Untargeted plasma metabolome of healthy human sibling stem cell donors (1 to 356 of 713)

Blood plasma was collected from healthy adults who served as HLA-identical sibling donors for allogeneic hematopoietic stem cell transplantation. Samples were taken at a medical visit before any stem cell collection, prepared from EDTA blood and profiled by untargeted liquid chromatography–tandem mass spectrometry covering lipids, amino acids, organic acids, steroids and diet- or microbe-derived compounds.

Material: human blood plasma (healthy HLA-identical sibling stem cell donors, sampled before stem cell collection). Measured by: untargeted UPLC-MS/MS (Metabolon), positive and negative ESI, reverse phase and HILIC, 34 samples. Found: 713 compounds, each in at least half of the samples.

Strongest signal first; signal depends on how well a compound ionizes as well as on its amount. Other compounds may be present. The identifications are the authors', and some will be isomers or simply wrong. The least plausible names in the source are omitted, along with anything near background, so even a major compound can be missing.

Oleic acid or Vaccenic acid
Palmitic acid
Stearic acid
Linoleic acid
Glutamine
Glucose
Proline
PC 16:0_18:2
LPC 16:0
Carnitine
PC 18:0_18:2
PC 16:0_18:1
Palmitoleic acid
PC 16:0_20:4
SM 18:1;O2/24:1 or SM 18:2;O2/24:0
PC 18:0_20:4
Betaine
Citric acid
Myristic acid
Urea
Valine
Lactic acid
SM 34:1;O2
PC 16:0_22:6
Creatine
LPC 18:0
LPC 18:2
Leucine
PC 16:0_20:3
alpha-Tocopherol
Phenylalanine
Cholesterol
Isoleucine
p-Cresol sulfate
SM 18:1;O2/22:0
PC 18:0_18:1
Tryptophan
Threonic acid
Lysine
Creatinine
Citrulline
Arginine
LPC 18:1
Alanine
SM 42:3;O2
Uric acid
Stachydrine
Threonine
2-Oxoglutaric acid
Glutamic acid
SM 18:1;O2/22:1 or SM 18:2;O2/22:0 or SM 16:1;O2/24:1
SM 41:2;O2
Tyrosine
FA 18:3
Ornithine
PC 18:2_18:2
Arachidonic acid
SM 18:2;O2/16:0 or SM 18:1;O2/16:1
SM 18:1;O2/24:0
DG 18:1_18:1
Erythronic acid
Asparagine
PC 18:0_22:6
SM 38:1;O2
CAR 2:0
SM 18:1;O2/23:0
SM 18:1;O2/14:0 or SM 16:1;O2/16:0
Theobromine
DG 18:1_18:2
Docosahexaenoic acid
DG 16:0_18:1
Serine
Pentadecanoic acid
Choline
SM 33:1;O2
SM 39:1;O2
Methionine
PC 18:2_20:4
1,5-Anhydroglucitol
LPC 20:4
Bilirubin
Lauric acid
Ketoleucine
PC 16:0_18:3
Glycine
trans-4-Hydroxyproline
Heptadecanoic acid
SM 18:0;O2/16:0
Pyroglutamine
Phenol sulfate
FA 20:1
DG 16:0_18:2 | found in 32 of 34
PC P-16:0/18:2
PC 16:0_16:1
2-Hydroxypalmitic acid
Sulfate
SM 18:1;O2/18:0
PC 16:1_18:2 | found in 33 of 34
PC 18:1_18:2 | found in 31 of 34
Indoxyl sulfate
Aconitic acid
FA 17:1
2-Hydroxybutyric acid or 2-Hydroxyisobutyric acid
3-Methyl-2-oxovaleric acid
Hippuric acid
Histidine
2-Hydroxy-3-methylbutyric acid
FA 20:3
PE P-18:0/20:4
15-Methylpalmitic acid
Pyroglutamic acid
FA 14:1
Glyceric acid
gamma-Tocopherol or beta-Tocopherol
SM 35:1;O2
FA 22:5
Glycerophosphocholine
Quinic acid
PI 18:0_20:4
Retinol
CMPF
PC 16:0_16:0
FA 20:2
Dehydroepiandrosterone sulfate
Trigonelline
SM 18:1;O2/18:1 or SM 18:2;O2/18:0
N-Methylproline
PE 18:0_20:4
PC P-16:0/18:1
2-Aminobutyric acid
LPC 16:1
FA 22:4 | found in 33 of 34
Cystine
SM 37:1;O2
Malic acid
PE 18:0_18:2
Gluconic acid
Androstenediol (3beta,17beta) disulfate
PC 18:1_22:6
CAR 18:1
gamma-Glu-Gln
5-Aminovaleric acid betaine
Arachidic acid
Arabonic acid or Xylonic acid
Caffeine | found in 33 of 34
PC P-16:0/20:4
EPA
LacCer 18:1;O2/16:0
Capric acid
DG 18:1_20:4
PC 16:0_18:0
PE P-16:0/20:4
SM 36:0;O2
CAR 10:0
Deoxycarnitine
PC P-16:0/16:0
DG 18:2_18:2
Dimethylglycine
SM 18:2;O2/23:1
DG 16:0_16:0
PC 14:0_20:4
myo-Inositol
Pyruvic acid
N1-Methyl-2-pyridone-5-carboxamide
Phenylacetylglutamine
ADMA or SDMA
Succinic acid
Oxalic acid
Pipecolic acid
Guanidoacetic acid
13-Methylmyristic acid
Uridine
CAR 16:0
Catechol sulfate
3-Methyl-2-oxobutanoic acid
N-Acetylaspartic acid
4-Methylcatechol sulfate
SM 38:2;O2
PC 14:0_16:0
MG 18:1
Carotene diol
Cer 42:3;O2
Phosphate
Phytanic acid
2-Hydroxystearic acid
Pregnenediol disulfate
Homoarginine
4-Hydroxyphenyllactic acid
SM 39:2;O2
Glycochenodeoxycholic acid
Glucuronic acid
Mannose
N-Acetylserine
Fructose
SM 18:2;O2/24:2
Xanthine
Nervonic acid
PI 18:0_18:2
Androsterone sulfate | found in 33 of 34
Ribonic acid
CAR 8:0
LPE 18:2
3-Hydroxybutyric acid
Gulonic acid | found in 32 of 34
Kynurenine
DG 18:2_20:4
Cer 18:1;O2/16:0
Piperine
N6,N6,N6-Trimethyllysine
PE P-18:0/18:2
Cer 38:1;O2
Glycocholenic acid sulfate
LPE 18:0
CAR 18:2
Indolelactic acid
Trimethylamine N-oxide
SM 40:3;O2
CAR 10:1
Cer 18:2;O2/22:0
Glycerol
PE 16:0_22:6
CAR 3:0
2-Hydroxyphytanic acid
Aspartic acid
LPE 20:4
5-Acetylamino-6-amino-3-methyluracil | found in 33 of 34
SM 32:2;O2
HexCer 18:1;O2/16:0
LPC P-16:0
CAR 14:1
beta-Alanine
Behenic acid
Cer 18:1;O2/18:0
3-Hydroxyisovaleric acid
PE 16:0_20:4
CAR 12:0
3-Hydroxy-3-methylglutaric acid
DG 34:3
SM 18:2;O2/18:1
DG 16:1_18:1 | found in 20 of 34
Sulfolithocholylglycine
2-Keto-3-deoxygluconic acid
Theophylline | found in 33 of 34
DG 16:0_20:4
N1-Methyl-4-pyridone-3-carboxamide
LPE 18:1
PC 18:2_18:3
Caprylic acid
Ethylmalonic acid
FA 22:1
CAR 18:0
CAR 4:0
LPI 20:4
3-Hydroxypyridine sulfate
SM 18:0;O2/14:0
DG 14:0_16:0
PE 16:0_18:1
Allantoin
PE 16:0_18:2
FA 16:2
2-Piperidone | found in 24 of 34
Pseudouridine
DG 16:1_18:2
3-Hydroxyisobutyric acid | found in 33 of 34
CAR 12:1 | found in 31 of 34
Nonadecanoic acid
Epiandrosterone sulfate | found in 31 of 34
Citraconic acid or Glutaconic acid
LPE 16:0
SM 38:0;O2
PE 18:0_18:1
3-Methylhistidine
FA 12:1
SM 18:0;O2/22:0
Hypoxanthine
3-Methylxanthine | found in 33 of 34
PE 18:0_22:6
PI 16:0_18:1
beta-Cryptoxanthin | found in 33 of 34
Mannitol or Sorbitol
4-Vinylphenol sulfate
SM 43:1;O2
4-Hydroxy-2-oxoglutaric acid
Taurine
CAR 14:0
HexCer 18:2;O2/22:0
Pregnane steroid monosulfate
Benzoic acid
Acetylglycine
LPC 18:3
MG 18:2
N5-Acetylornithine
Sarcosine
Methionine sulfoxide
PI 18:0_18:1
Deoxycholic acid | found in 27 of 34
Hypaphorine
Glycodeoxycholic acid | found in 27 of 34
S-Methylcysteine sulfoxide
3-Aminoisobutyric acid | found in 32 of 34
Cer 40:2;O2
Biliverdin
5-Acetylamino-6-formylamino-3-methyluracil | found in 32 of 34
N-Methylpipecolic acid
LPI 18:0
PI 16:0_18:2
Orotic acid
CAR 16:1
Chenodeoxycholic acid | found in 31 of 34
5alpha-Androstane-3beta,17beta-diol disulfate | found in 33 of 34
Nonanoic acid | found in 25 of 34
Indole-3-acetic acid
17-Methylstearic acid
Stearidonic acid
DG 18:2_22:6 | found in 33 of 34
Heme
7alpha-Hydroxy-3-oxo-4-cholestenoic acid
PI 16:0_20:4
S1P
PE 18:1_18:2
Pro-Hyp
N-Acetylthreonine
Homocitrulline
4-Acetamidobutanoic acid
Guaiacol sulfate
Cysteine
DG 18:0_20:4
Cysteinylglycine disulfide
3beta-Hydroxy-5-cholestenoic acid
Dihydrouridine
Glycoursodeoxycholic acid
CAR 26:0
1-Methylxanthine | found in 29 of 34
Phosphocholine
Galactonic acid | found in 29 of 34
Imidazolelactic acid
HexCer 18:1;O2/18:0
Pantothenic acid
Nicotinamide
Paraxanthine | found in 31 of 34
Glycocholic acid
N-Acetylalanine
Androstenediol (3beta,17beta) monosulfate | found in 32 of 34
Indole-3-propionic acid
Taurocholenate sulfate
Arabitol or Xylitol
3-Methylcatechol sulfate
Cer 18:2;O2/16:0
2-Hydroxydecanoic acid
DG 18:1_18:3 | found in 33 of 34
Dihydrothymine
Tartronic acid
7-Methylguanine
DG 16:1_20:4 | found in 32 of 34
1,7-Dimethyluric acid | found in 33 of 34
Phosphoethanolamine

Free fatty acids (oleic or vaccenic, palmitic, stearic, linoleic) head the list, followed by glutamine, glucose, proline, and abundant phosphatidylcholines, lysophosphatidylcholines and sphingomyelins, as expected for plasma. Diet- and gut-microbe-derived compounds such as theobromine, stachydrine and p-cresol sulfate also rank high. Ranking follows instrument signal, which depends on how well each compound ionizes, so it is not a direct measure of concentration.